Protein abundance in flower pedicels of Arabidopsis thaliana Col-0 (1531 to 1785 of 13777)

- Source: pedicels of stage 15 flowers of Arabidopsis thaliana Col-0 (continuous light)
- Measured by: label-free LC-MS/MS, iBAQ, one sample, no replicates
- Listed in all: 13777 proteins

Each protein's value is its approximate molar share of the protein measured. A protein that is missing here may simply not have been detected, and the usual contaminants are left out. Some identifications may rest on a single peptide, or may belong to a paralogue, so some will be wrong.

- GSH2 Glutathione synthetase, chloroplastic [P46416] — 110 ppm
- GWD3 Phosphoglucan, water dikinase, chloroplastic [Q6ZY51] — 110 ppm
- At1g19480 HhH-GPD domain-containing protein [AT1G19480] — 110 ppm
- MYH Adenine DNA glycosylase [F4JRF4] — 110 ppm
- At2g25970 K Homology domain-containing protein [AT2G25970] — 110 ppm
- PAP13 Probable plastid-lipid-associated protein 13, chloroplastic [Q8S9M1] — 110 ppm
- AT3G52230 — 110 ppm
- TIM8 Mitochondrial import inner membrane translocase subunit TIM8 [Q9XGY4] — 110 ppm
- At3g59840 Allyl alcohol dehydrogenase-like protein [AT3G59840] — 110 ppm
- LIL3.1 Light-harvesting complex-like protein 3 isotype 1, chloroplastic [Q9SYX1] — 110 ppm
- EMB3004 Bifunctional 3-dehydroquinate dehydratase/shikimate dehydrogenase, chloroplastic [Q9SQT8] — 110 ppm
- At2g35820 Uncharacterized protein At2g35820 [AT2G35820] — 110 ppm
- PIP2-6 Probable aquaporin PIP2-6 [Q9ZV07] — 110 ppm
- YKT61 VAMP-like protein YKT61 [Q9ZRD6] — 110 ppm
- At1g64650 Molybdate-anion transporter [AT1G64650] — 110 ppm
- SGT1B Protein SGT1 homolog B [Q9SUT5] — 110 ppm
- GRF5 14-3-3-like protein GF14 upsilon [P42645] — 110 ppm
- SCPL49 Serine carboxypeptidase-like 49 [P32826] — 110 ppm
- At1g77670 At1g77670 [AT1G77670] — 110 ppm
- BCA4 Beta carbonic anhydrase 4 [Q94CE4] — 110 ppm
- IMDH3 3-isopropylmalate dehydrogenase 3, chloroplastic [Q9SA14] — 110 ppm
- SEC24A Protein transport protein SEC24 A [Q9SFU0] — 110 ppm
- HIR2 Hypersensitive-induced response protein 2 [Q9CAR7] — 110 ppm
- GLB1 Nitrogen regulatory protein P-II homolog [Q9ZST4] — 110 ppm
- AT5G03880 — 100 ppm
- At5g16010 3-oxo-5-alpha-steroid 4-dehydrogenase family protein [AT5G16010] — 100 ppm
- PATL5 Patellin-5 [Q9M0R2] — 100 ppm
- TSB2 Tryptophan synthase beta chain 2, chloroplastic [P25269] — 100 ppm
- At3g57890 TBCC domain-containing protein 1 [AT3G57890] — 100 ppm
- PYD1 Dihydropyrimidine dehydrogenase (NADP(+)), chloroplastic [Q9LVI9] — 100 ppm
- GDPDL4 Glycerophosphodiester phosphodiesterase GDPDL4 [Q9FJ62] — 100 ppm
- QCR7-1 Cytochrome b-c1 complex subunit 7-1, mitochondrial [Q9SUU5] — 100 ppm
- GLYR2 Glyoxylate/succinic semialdehyde reductase 2, chloroplastic [F4I907] — 100 ppm
- At1g70820 phosphoglucomutase (alpha-D-glucose-1,6-bisphosphate-dependent) [AT1G70820] — 100 ppm
- FKBP19 Peptidyl-prolyl cis-trans isomerase FKBP19, chloroplastic [Q9LYR5] — 100 ppm
- PBD1 Proteasome subunit beta type-2-A [O23714] — 100 ppm
- HSP70-17 Heat shock 70 kDa protein 17 [F4JMJ1] — 100 ppm
- CGS1 Cystathionine gamma-synthase 1, chloroplastic [P55217] — 100 ppm
- GNAT8 GCN5-related N-acetyltransferase 8 [Q9ZV06] — 100 ppm
- SECA1 Protein translocase subunit SECA1, chloroplastic [Q9SYI0] — 100 ppm
- FKBP16-4 Peptidyl-prolyl cis-trans isomerase FKBP16-4, chloroplastic [Q9SR70] — 100 ppm
- HTH Protein HOTHEAD [Q9S746] — 100 ppm
- At3g58140 Phenylalanine--tRNA ligase, chloroplastic/mitochondrial [Q94K73] — 100 ppm
- PIP2-4 Probable aquaporin PIP2-4 [Q9FF53] — 100 ppm
- TPL Protein TOPLESS [Q94AI7] — 100 ppm
- AAE3 Oxalate--CoA ligase [Q9SMT7] — 100 ppm
- At5g53140 Probable protein phosphatase 2C 76 [Q94AT1] — 100 ppm
- At1g67750 Probable pectate lyase 5 [Q9FXD8] — 100 ppm
- At1g04430 Probable methyltransferase PMT8 [Q940J9] — 100 ppm
- SAL1 3'(2'),5'-bisphosphate nucleotidase 1 [Q42546] — 100 ppm
- MAP2B Methionine aminopeptidase 2B [Q56Y85] — 100 ppm
- ALS Acetolactate synthase, chloroplastic [P17597] — 100 ppm
- At3g04830 ER membrane protein complex subunit 2 [AT3G04830] — 100 ppm
- SCPL42 Serine carboxypeptidase-like 42 [Q9FH05] — 100 ppm
- AT5G23760 — 100 ppm
- At1g67350 At1g67350 [AT1G67350] — 100 ppm
- CPN60B2 Chaperonin 60 subunit beta 2, chloroplastic [Q9LJE4] — 100 ppm
- U2AF35A Splicing factor U2af small subunit A [Q9S709] — 100 ppm
- HHL1 Protein HHL1, chloroplastic [Q8LDL0] — 100 ppm
- AT5G59613 — 100 ppm
- CAT1 Catalase-1 [Q96528] — 100 ppm
- ALPHAC-AD AP-2 complex subunit alpha-2 [Q8LPK4] — 100 ppm
- ACX1 Peroxisomal acyl-coenzyme A oxidase 1 [O65202] — 100 ppm
- AT4G38810 — 100 ppm
- CYP22 Peptidyl-prolyl cis-trans isomerase CYP22 [Q9ZVJ4] — 100 ppm
- AT5G25757 — 100 ppm
- GMII Alpha-mannosidase 2 [Q9LFR0] — 100 ppm
- U2A' U2 small nuclear ribonucleoprotein A' [P43333] — 100 ppm
- ALDH10A9 Aminoaldehyde dehydrogenase ALDH10A9, peroxisomal [Q9STS1] — 100 ppm
- KDSB 3-deoxy-manno-octulosonate cytidylyltransferase, mitochondrial [Q9C920] — 100 ppm
- LKHA4 Leucine aminopeptidase [Q9FY49] — 100 ppm
- MS2 5-methyltetrahydropteroyltriglutamate--homocysteine methyltransferase 2 [Q9SRV5] — 100 ppm
- NFYB2 Nuclear transcription factor Y subunit B-2 [Q9FGJ3] — 100 ppm
- At3g11800 (thale cress) hypothetical protein [AT3G11800] — 100 ppm
- At2g35040 MGS-like domain-containing protein [AT2G35040] — 100 ppm
- At4g39150 AT4g39150/T22F8_50 [AT4G39150] — 100 ppm
- FKBP15-2 Peptidyl-prolyl cis-trans isomerase FKBP15-2 [Q38936] — 100 ppm
- At5g59870 Probable histone H2A.7 [Q9FJE8] — 100 ppm
- At4g10320 Isoleucine--tRNA ligase, cytoplasmic [F4JLM5] — 100 ppm
- OHP2 Light-harvesting complex-like protein OHP2, chloroplastic [Q9FEC1] — 100 ppm
- HAT Zinc finger BED domain-containing protein DAYSLEEPER [Q9M2N5] — 100 ppm
- At2g35010 Thioredoxin O1, mitochondrial [O64764] — 99 ppm
- At5g42570 Endoplasmic reticulum transmembrane protein [AT5G42570] — 99 ppm
- OEP37 Outer envelope pore protein 37, chloroplastic [O80565] — 99 ppm
- AT5G19290 — 99 ppm
- SHM2 Serine hydroxymethyltransferase 2, mitochondrial [Q94C74] — 99 ppm
- ARP4 Actin-related protein 4 [Q84M92] — 99 ppm
- At1g29660 GDSL esterase/lipase At1g29660 [Q9C7N5] — 99 ppm
- ORRM6 Organelle RRM domain-containing protein 6, chloroplastic [Q9FX45] — 99 ppm
- GLL22 GDSL esterase/lipase 22 [Q1H583] — 99 ppm
- At5g44720 (thale cress) hypothetical protein [AT5G44720] — 99 ppm
- CBC2 Serine/threonine-protein kinase 52 [Q9FGB1] — 99 ppm
- At1g42480 TLR4 regulator/MIR-interacting MSAP protein [AT1G42480] — 99 ppm
- PLGG1 Plastidal glycolate/glycerate translocator 1, chloroplastic [Q9FVQ4] — 99 ppm
- At4g16380 Heavy metal transport/detoxification superfamily protein [AT4G16380] — 99 ppm
- SYP22 Syntaxin-22 [P93654] — 98 ppm
- TSA1 Tryptophan synthase alpha chain, chloroplastic [Q42529] — 98 ppm
- CBF5 H/ACA ribonucleoprotein complex subunit 4 [Q9LD90] — 98 ppm
- RFNR1 Ferredoxin--NADP reductase, root isozyme 1, chloroplastic [Q9M0V6] — 98 ppm
- DWF5 7-dehydrocholesterol reductase [Q9LDU6] — 98 ppm
- At5g36230 ARM repeat superfamily protein [AT5G36230] — 98 ppm
- ISPF 2-C-methyl-D-erythritol 2,4-cyclodiphosphate synthase, chloroplastic [Q9CAK8] — 98 ppm
- FYPP3 Phytochrome-associated serine/threonine-protein phosphatase 3 [Q9LHE7] — 98 ppm
- At5g42850 Thioredoxin-like protein Clot [Q9FMN4] — 98 ppm
- At3g61260 Uncharacterized protein At3g61260 [Q9M2D8] — 98 ppm
- BXL4 Beta-D-xylosidase 4 [Q9FLG1] — 97 ppm
- PDS 15-cis-phytoene desaturase, chloroplastic/chromoplastic [Q07356] — 97 ppm
- LACS8 Long chain acyl-CoA synthetase 8 [Q9SJD4] — 97 ppm
- GLPK Glycerol kinase [Q9M8L4] — 97 ppm
- At3g02200 Eukaryotic translation initiation factor 3 subunit M [AT3G02200] — 97 ppm
- FKBP17-2 Peptidyl-prolyl cis-trans isomerase FKBP17-2, chloroplastic [Q9LDY5] — 97 ppm
- At3g01520 Universal stress protein A-like protein [Q8LGG8] — 97 ppm
- UCRQ-2 Cytochrome b-c1 complex subunit 8-2, mitochondrial [Q9FLB7] — 97 ppm
- PGRL1A PGR5-like protein 1A, chloroplastic [Q8H112] — 97 ppm
- At2g03420 Uncharacterized protein At2g03420 [AT2G03420] — 97 ppm
- RBP45A Polyadenylate-binding protein RBP45A [Q9FPJ8] — 97 ppm
- SYP71 Syntaxin-71 [Q9SF29] — 97 ppm
- At1g33811 GDSL esterase/lipase At1g33811 [Q8L5Z1] — 97 ppm
- At3g01980 NAD(P)-binding Rossmann-fold superfamily protein [AT3G01980] — 97 ppm
- ndhH NAD(P)H-quinone oxidoreductase subunit H, chloroplastic [P56753] — 97 ppm
- At2g40020 Nucleolar histone methyltransferase-related protein [AT2G40020] — 96 ppm
- ndhM NAD(P)H-quinone oxidoreductase subunit M, chloroplastic [Q2V2S7] — 96 ppm
- ISPH 4-hydroxy-3-methylbut-2-enyl diphosphate reductase, chloroplastic [Q94B35] — 96 ppm
- ATP1 Probable pterin-4-alpha-carbinolamine dehydratase, chloroplastic [Q9LU63] — 96 ppm
- At3g55430 glucan endo-1,3-beta-D-glucosidase [AT3G55430] — 96 ppm
- MMT1 Methionine S-methyltransferase [Q9LTB2] — 96 ppm
- At2g35810 Ureidoglycolate hydrolase [AT2G35810] — 96 ppm
- DHS1 Phospho-2-dehydro-3-deoxyheptonate aldolase 1, chloroplastic [P29976] — 96 ppm
- DAAT D-amino-acid transaminase, chloroplastic [Q8L493] — 96 ppm
- At1g16350 Inosine-5'-monophosphate dehydrogenase 2 [Q9SA34] — 96 ppm
- At1g43560 Thioredoxin Y2, chloroplastic [Q8L7S9] — 96 ppm
- At3g62820 Pectinesterase inhibitor domain-containing protein [AT3G62820] — 95 ppm
- At2g33210 Chaperonin CPN60-like 1, mitochondrial [Q8L7B5] — 95 ppm
- DOF2.4 Dof zinc finger protein DOF2.4 [O80928] — 95 ppm
- ndhK NAD(P)H-quinone oxidoreductase subunit K, chloroplastic [P56756] — 95 ppm
- At2g25830 Probable transcriptional regulatory protein At2g25830 [O82314] — 95 ppm
- At5g08160 non-specific serine/threonine protein kinase [AT5G08160] — 95 ppm
- RABG3A Ras-related protein RABG3a [Q948K8] — 95 ppm
- At2g35410 Putative chloroplast RNA binding protein [AT2G35410] — 95 ppm
- CLB Calcium-dependent lipid-binding protein [Q9LEX1] — 95 ppm
- CATHB3 Cathepsin B-like protease 3 [Q94K85] — 95 ppm
- MAGO Protein mago nashi homolog [O23676] — 95 ppm
- VPS32.2 Vacuolar protein sorting-associated protein 32 homolog 2 [Q9SZE4] — 94 ppm
- At4g29670 Thioredoxin-like 2-2, chloroplastic [Q8LCT3] — 94 ppm
- At4g22690 Putative cytochrome P450 protein [AT4G22690] — 94 ppm
- AT5G41970 — 94 ppm
- At1g76010 Uncharacterized protein At1g76010 [AT1G76010] — 94 ppm
- At3g59780 Rhodanese/Cell cycle control phosphatase superfamily protein [AT3G59780] — 94 ppm
- At3g02760 Histidine--tRNA ligase, cytoplasmic [F4IYF8] — 94 ppm
- At4g11175 Translation initiation factor IF-1, chloroplastic [O82499] — 94 ppm
- GYRBM DNA gyrase subunit B, mitochondrial [Q94BZ7] — 94 ppm
- WLIM1 LIM domain-containing protein WLIM1 [Q94JX5] — 94 ppm
- DPE1 4-alpha-glucanotransferase DPE1, chloroplastic/amyloplastic [Q9LV91] — 94 ppm
- At4g31530 NAD(P)-binding domain-containing protein [AT4G31530] — 94 ppm
- P4H4 Probable prolyl 4-hydroxylase 4 [Q8LAN3] — 93 ppm
- APP1 Aminopeptidase P1 [F4JQH3] — 93 ppm
- TIC56 Protein TIC 56, chloroplastic [Q7Y1W1] — 93 ppm
- PAE3 Pectin acetylesterase 3 [O80731] — 93 ppm
- NAA10 N-terminal acetyltransferase A complex catalytic subunit NAA10 [Q9FKI4] — 93 ppm
- EIF2B Eukaryotic translation initiation factor 2 subunit beta [Q41969] — 93 ppm
- CCR1 Cinnamoyl-CoA reductase 1 [Q9S9N9] — 93 ppm
- RANGAP1 RAN GTPase-activating protein 1 [Q9LE82] — 93 ppm
- At5g22880 Histone H2B.10 [Q9FFC0] — 93 ppm
- PATL3 Patellin-3 [Q56Z59] — 92 ppm
- GAE6 UDP-glucuronate 4-epimerase 6 [Q9LIS3] — 92 ppm
- LSM2 Sm-like protein LSM2 [Q1H595] — 92 ppm
- PMD2 Peroxisomal and mitochondrial division factor 2 [Q9SHJ6] — 92 ppm
- At2g44050 6,7-dimethyl-8-ribityllumazine synthase, chloroplastic [O80575] — 92 ppm
- MSI4 WD-40 repeat-containing protein MSI4 [O22607] — 92 ppm
- RPS11B Small ribosomal subunit protein uS17y [O65569] — 92 ppm
- HCF101 Fe-S cluster assembly factor HCF101, chloroplastic [Q6STH5] — 92 ppm
- At3g53980 (thale cress) hypothetical protein [AT3G53980] — 92 ppm
- PER32 Peroxidase 32 [Q9LHB9] — 92 ppm
- ACP1 Acyl carrier protein 1, chloroplastic [P11829] — 92 ppm
- LSM3B Sm-like protein LSM3B [Q9C6K5] — 92 ppm
- ndhS NAD(P)H-quinone oxidoreductase subunit S, chloroplastic [Q9T0A4] — 92 ppm
- CDA1 Cytidine deaminase 1 [O65896] — 92 ppm
- TWN2 Valine--tRNA ligase, mitochondrial 1 [P93736] — 92 ppm
- AAE7 Acetate/butyrate--CoA ligase AAE7, peroxisomal [Q8VZF1] — 92 ppm
- At2g21390 Coatomer subunit alpha-2 [Q9SJT9] — 92 ppm
- SVR3 Putative elongation factor TypA-like SVR3, chloroplastic [F4K410] — 91 ppm
- RPL7D Large ribosomal subunit protein uL30w [Q9LHP1] — 91 ppm
- PAP22 Purple acid phosphatase 22 [Q8S340] — 91 ppm
- PEX11D Peroxisomal membrane protein 11D [O80845] — 91 ppm
- GATB Glutamyl-tRNA(Gln) amidotransferase subunit B, chloroplastic/mitochondrial [Q9FV81] — 91 ppm
- AATP1 ADP,ATP carrier protein 1, chloroplastic [Q39002] — 91 ppm
- RPL13AD Large ribosomal subunit protein uL13w [Q9FKC0] — 91 ppm
- AT3G05000 — 91 ppm
- At5g63680 Pyruvate kinase [AT5G63680] — 91 ppm
- AT4G17100 — 91 ppm
- EIF6-2 Eukaryotic translation initiation factor 6-2 [Q9M060] — 91 ppm
- At5g04420 Acyl-CoA-binding domain-containing protein [AT5G04420] — 91 ppm
- At3g11400 Eukaryotic translation initiation factor 3 subunit like protein [AT3G11400] — 91 ppm
- FOLD4 Bifunctional protein FolD 4, chloroplastic [O65271] — 91 ppm
- EXPB3 Expansin-B3 [Q9M0I2] — 91 ppm
- FXG1 Alpha-L-fucosidase 3 [Q9FXE5] — 91 ppm
- HSP90-6 Heat shock protein 90-6, mitochondrial [F4JFN3] — 90 ppm
- PP2AA2 Serine/threonine-protein phosphatase 2A 65 kDa regulatory subunit A beta isoform [Q38950] — 90 ppm
- PPD1 PsbP domain-containing protein 1, chloroplastic [O23403] — 90 ppm
- PSP Phosphoserine phosphatase, chloroplastic [O82796] — 90 ppm
- At2g39960 Signal peptidase complex subunit 2 [P58684] — 90 ppm
- RPP1A Large ribosomal subunit protein P1w [Q8LCW9] — 90 ppm
- DVR Divinyl chlorophyllide a 8-vinyl-reductase, chloroplastic [Q1H537] — 90 ppm
- EMB2731 ER membrane protein complex subunit 8/9 homolog [Q9FG71] — 90 ppm
- VLN3 Villin-3 [O81645] — 90 ppm
- SCPL25 Serine carboxypeptidase-like 25 [Q8L9Y0] — 90 ppm
- RPL17A Large ribosomal subunit protein uL22z [Q93VI3] — 90 ppm
- RAE1 Protein RAE1 [Q38942] — 90 ppm
- AT5G63620 — 90 ppm
- SPS1 Sucrose-phosphate synthase 1 [Q94BT0] — 90 ppm
- VLN4 Villin-4 [O65570] — 90 ppm
- AKHSDH1 Bifunctional aspartokinase/homoserine dehydrogenase 1, chloroplastic [Q9SA18] — 90 ppm
- RGP5 Probable UDP-arabinopyranose mutase 5 [Q9FFD2] — 90 ppm
- UGT75D1 UDP-glycosyltransferase 75D1 [O23406] — 90 ppm
- SMT1 Cycloartenol-C-24-methyltransferase [Q9LM02] — 90 ppm
- DCP5 Protein decapping 5 [Q9C658] — 89 ppm
- SBT4.1 Subtilisin-like protease SBT4.1 [F4IG09] — 89 ppm
- PRA1B4 PRA1 family protein B4 [O80915] — 89 ppm
- ABCC14 ABC transporter C family member 14 [Q9LZJ5] — 89 ppm
- IF3-4 Translation initiation factor IF3-4, chloroplastic [Q94B52] — 89 ppm
- At5g52320 CYP96A4 [AT5G52320] — 89 ppm
- PDIL5-2 Protein disulfide-isomerase 5-2 [Q94F09] — 89 ppm
- XK2 Xylulose kinase 2 [Q949W8] — 89 ppm
- At5g07560 (thale cress) hypothetical protein [AT5G07560] — 89 ppm
- PAP1 Probable plastid-lipid-associated protein 1, chloroplastic [O81439] — 89 ppm
- TFCA Tubulin-folding cofactor A [O04350] — 89 ppm
- At4g08240 At4g08240 [AT4G08240] — 89 ppm
- VAMP713 Vesicle-associated membrane protein 713 [Q9LFP1] — 89 ppm
- VTC4 Inositol-phosphate phosphatase [Q9M8S8] — 89 ppm
- TOC159 Translocase of chloroplast 159, chloroplastic [O81283] — 88 ppm
- At2g30695 peptidylprolyl isomerase [AT2G30695] — 88 ppm
- CHL Chloroplastic lipocalin [Q9STS7] — 88 ppm
- At1g43190 Polypyrimidine tract-binding protein homolog 3 [Q6ICX4] — 88 ppm
- CLPR2 ATP-dependent Clp protease proteolytic subunit-related protein 2, chloroplastic [Q9XJ36] — 88 ppm
- At5g47840 Adenylate kinase 2, chloroplastic [Q9FIJ7] — 88 ppm
- HON4 [AT3G18035] — 88 ppm
- At2g21960 Expressed protein [AT2G21960] — 88 ppm
- TOM40-1 Mitochondrial import receptor subunit TOM40-1 [Q9LHE5] — 88 ppm
- At1g17220 Translation initiation factor IF-2, chloroplastic [Q9SHI1] — 88 ppm
- SUFE1 SufE-like protein 1, chloroplastic/mitochondrial [Q84W65] — 88 ppm
- At3g12050 Uncharacterized protein At3g12050 [AT3G12050] — 88 ppm
- At3g11780 MD-2-related lipid recognition domain-containing protein / ML domain-containing protein [AT3G11780] — 88 ppm
- SOT16 Cytosolic sulfotransferase 16 [Q9C9D0] — 88 ppm
- ARP7 Actin-related protein 7 [Q8L4Y5] — 88 ppm
- At4g31140 Glucan endo-1,3-beta-glucosidase 5 [Q9M088] — 87 ppm
- CML20 Probable calcium-binding protein CML20 [O82659] — 87 ppm
- At5g58490 NAD-dependent epimerase/dehydratase domain-containing protein [AT5G58490] — 87 ppm
- SPMS Spermine synthase [Q94BN2] — 87 ppm
- PIP1-1 Aquaporin PIP1-1 [P61837] — 87 ppm
- FAD7 sn-2 acyl-lipid omega-3 desaturase (ferredoxin), chloroplastic [P46310] — 87 ppm
- SMB [AT4G20440] — 87 ppm
- EIF(ISO)4E Eukaryotic translation initiation factor isoform 4E [O04663] — 87 ppm
- PPD3 PsbP domain-containing protein 3, chloroplastic [Q9S720] — 87 ppm
- PNSB1 Photosynthetic NDH subunit of subcomplex B 1, chloroplastic [Q9S9N6] — 87 ppm
- At4g24130 (thale cress) hypothetical protein [AT4G24130] — 87 ppm